**Ribose 1-phosphate**

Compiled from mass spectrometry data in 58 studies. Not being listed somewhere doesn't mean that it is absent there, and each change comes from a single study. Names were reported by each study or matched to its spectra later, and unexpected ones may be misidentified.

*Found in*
  liver (Mus musculus)  10 studies
  blood serum (Mus musculus)  4 studies
  blood plasma (Mus musculus)  3 studies
  brain (Mus musculus)  3 studies
  intestinal contents (Larimichthys crocea)  2 studies
  gastrocnemius muscle (Mus musculus)  2 studies
  heart (Mus musculus)  2 studies
  quadriceps muscle (Mus musculus)  2 studies
  fruiting body (Auricularia heimuer)  1 study
  MDBK cells (Bos taurus)  1 study
  uterus (Capra hircus)  1 study
  whole body (Drosophila melanogaster)  1 study
  cultured cells (Hannaella zeae)  1 study
  HEK293 cells (Homo sapiens)  1 study
  HCT116 cells (Homo sapiens)  1 study
  Ramos cells (Homo sapiens)  1 study
  PC-3M cells (Homo sapiens)  1 study
  patient-derived xenograft tumor (Homo sapiens with Mus musculus)  1 study
  breast tumor (Homo sapiens)  1 study
  MCF-7 cells (Homo sapiens)  1 study
  MDA-MB-231 cells (Homo sapiens)  1 study
  glioblastoma xenograft (Homo sapiens with Mus musculus)  1 study
  OVCAR-8 cells (Homo sapiens)  1 study
  786-O cells (Homo sapiens)  1 study
  Panc 10.05 cells (Homo sapiens)  1 study
  bone marrow-derived dendritic cells (Mus musculus)  1 study
  MSIE cells (Mus musculus)  1 study
  lung (Mus musculus)  1 study
  embryonic stem cells (Mus musculus)  1 study
  prostate (Mus musculus)  1 study
  placenta (Mus musculus)  1 study
  fetal serum (Mus musculus)  1 study
  cerebral cortex (Mus musculus)  1 study
  embryonic fibroblasts (Mus musculus)  1 study
  striatum (Mus musculus)  1 study
  cultured cells (Nostoc sp.)  1 study
  liver (Oncorhynchus mykiss)  1 study
  hemolymph (Plagiodera versicolora)  1 study
  cultured cells (Proteus mirabilis)  1 study
  esophagus (Rattus norvegicus)  1 study
  liver (Rattus norvegicus)  1 study
  CTX TNA2 cells (Rattus norvegicus)  1 study
  liver (Silurus meridionalis)  1 study
  cultured cells (Streptococcus pneumoniae)  1 study
  longissimus dorsi muscle (Sus scrofa)  1 study
  heart (Sus scrofa)  1 study
  feces (Trachemys scripta elegans)  1 study

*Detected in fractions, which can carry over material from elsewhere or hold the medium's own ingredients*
  End1/E6E7 cells, culture medium (Homo sapiens)  1 study
  End1/E6E7 cells, culture medium (Homo sapiens with Lactobacillus crispatus)  1 study
  VK2/E6E7 cells, culture medium (Homo sapiens)  1 study
  VK2/E6E7 cells, culture medium (Homo sapiens with Gardnerella vaginalis)  1 study
  VK2/E6E7 cells, culture medium (Homo sapiens with Lactobacillus crispatus)  1 study
  cultured cells, culture medium (Lactobacillus crispatus)  1 study

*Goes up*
  spxB mutant vs wild type — Streptococcus pneumoniae D39 cells grown in chemically defined medium — 3x (n=6)
  manganese exposure vs vehicle, postnatal day 56 — liver of C57BL/6 mice — 2.4x (n=6)
  postnatal day 56 vs postnatal day 21, vehicle-treated — liver of C57BL/6 mice — 2.2x (n=6)
  cigarette smoke vs filtered air, 6 months — lung of female ApoE-/- mice — 2x (n=9)
  MMD knockout vs non-targeting control — human OVCAR-8 ovarian carcinoma cells — 2.1x (n=3)

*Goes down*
  manganese stress vs untreated — Streptococcus pneumoniae D39 cells grown in chemically defined medium — 8.2x (n=6)
  Hi-MYC vs wild type, both on control diet — dorsolateral prostate lobes of 24-week-old FVB mice — 1.6x (n=6)